# Monoterpenes in ripe berries of the grape cultivars Zaomeiguixiang and Italia (Vitis vinifera)

Ripe berries (stage EL38) of the red-purple Muscat table grape Zaomeiguixiang were compared with those of the white cultivar Italia, both grown under the same field conditions. Juice terpenes were profiled by headspace solid-phase microextraction GC-MS. The values combine free volatile terpenes and glycoside-bound terpenes, which are odourless precursors that can release aroma when hydrolysed.

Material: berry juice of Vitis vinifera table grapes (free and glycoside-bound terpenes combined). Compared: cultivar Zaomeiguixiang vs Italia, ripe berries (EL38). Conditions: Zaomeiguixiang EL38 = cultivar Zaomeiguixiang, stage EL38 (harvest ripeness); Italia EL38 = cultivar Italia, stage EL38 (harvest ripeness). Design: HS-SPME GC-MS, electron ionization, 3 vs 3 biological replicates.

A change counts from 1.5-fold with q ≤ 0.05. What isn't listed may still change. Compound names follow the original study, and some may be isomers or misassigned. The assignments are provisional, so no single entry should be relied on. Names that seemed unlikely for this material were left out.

Of 25 compounds compared, 18 were higher and 2 lower in “Zaomeiguixiang EL38” than in “Italia EL38”.

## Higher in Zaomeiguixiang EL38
Citronellol: 26x, 3/3 agree; trans-Rose oxide: 22x, 3/3 agree; Nerol oxide: 19x, 3/3 agree; Nerol: 16x, 3/3 agree; Geranic acid: 14x, 3/3 agree; cis-Citral: 13x, 3/3 agree; Geranial: 13x, 3/3 agree; trans-Isogeraniol: 13x, 3/3 agree; Geraniol: 12x, 3/3 agree; cis-Isogeraniol: 7x, 3/3 agree; Myrcene: 2.8x, 3/3 agree; Phellandrene: 2.6x, 3/3 agree; trans-beta-Ocimene: 2.2x, 3/3 agree; cis-beta-Ocimene: 2.2x, 3/3 agree; Terpinen-4-ol: 2x, 3/3 agree; Allo-ocimene: 2x, 3/3 agree; (E,Z)-Allo-ocimene: 1.8x, 3/3 agree; Limonene: 1.7x, 3/3 agree.

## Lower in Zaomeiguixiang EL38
alpha-Terpineol: 2.4x, 3/3 agree; Terpinolene: 1.6x, 3/3 agree.

Geraniol and its relatives are much higher in Zaomeiguixiang, including nerol, citronellol, geranial, neral, geranic acid, the isogeraniols, rose oxide and nerol oxide. Acyclic and cyclic monoterpene hydrocarbons such as myrcene, ocimenes and limonene differ more modestly. Alpha-terpineol and terpinolene are lower than in Italia.